Title: Lipids and metabolites across left and right colon tumours of different histology and normal colon in humans (reversed-phase LC-MS, positive mode)

Colorectal cancer patients contributed left-sided tubular, right-sided tubular or right-sided mucinous adenocarcinoma tissue, along with normal colon. Extracts were profiled by reversed-phase LC-MS in positive ion mode. Tumours of the right and left colon differ in embryology, molecular features and prognosis, and mucinous tumours secrete abundant mucin.

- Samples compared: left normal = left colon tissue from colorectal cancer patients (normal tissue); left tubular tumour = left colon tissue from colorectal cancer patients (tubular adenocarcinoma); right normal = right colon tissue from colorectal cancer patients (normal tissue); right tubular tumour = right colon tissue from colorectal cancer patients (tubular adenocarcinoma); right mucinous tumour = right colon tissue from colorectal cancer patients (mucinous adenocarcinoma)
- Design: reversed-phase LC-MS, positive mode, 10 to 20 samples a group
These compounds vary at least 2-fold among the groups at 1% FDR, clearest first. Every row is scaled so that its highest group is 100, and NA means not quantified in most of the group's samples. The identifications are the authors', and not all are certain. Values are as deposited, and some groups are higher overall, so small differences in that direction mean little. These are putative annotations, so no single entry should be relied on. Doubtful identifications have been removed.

metabolite	left normal	left tubular tumour	right normal	right tubular tumour	right mucinous tumour
N-Formylkynurenine	7	84	27	92	100
N1-Acetylspermine	16	53	12	50	100
5'-Methylthioadenosine	39	100	14	55	38
PC 32:1	27	100	14	32	56
CAR 14:0	26	100	12	55	40
2-Aminoadipic acid	25	100	15	44	42
LPC 16:1	26	100	13	37	34
CAR 14:1	26	100	13	63	46
Ser-Met	13	37	46	64	100
Asn-Val	15	47	36	64	100
CAR 12:0	23	100	14	58	43
LPE 16:1	28	100	17	54	46
Gly-Val	18	32	44	63	100
Gly-Met	13	32	34	42	100
CAR 16:0;OH	47	100	22	73	62
Uric acid	100	15	70	21	31
PC 34:3	45	100	23	29	60
Leu-Pro	18	43	32	100	92
Indole-3-acetamide	32	60	26	78	100
Gly-Tyr	30	21	56	36	100
1-Methylguanine	33	95	25	80	100
Thr-Pro	19	54	31	68	100
LPC 18:1	53	100	30	43	43
N-Acetylserotonin	29	100	22	74	54
Urocanic acid	43	27	54	39	100
Sphinganine	62	100	30	34	42
PC 36:3	86	100	42	37	83

Many rows peak in left tubular tumours, among them medium- and long-chain acylcarnitines (CAR 12:0, 14:0, 14:1), lysophospholipids and 5'-methylthioadenosine. Several small dipeptides and N1-acetylspermine peak in right mucinous tumours. Uric acid runs the other way: it is highest in normal tissue, and the tumour groups sit at 15–31% of the peak.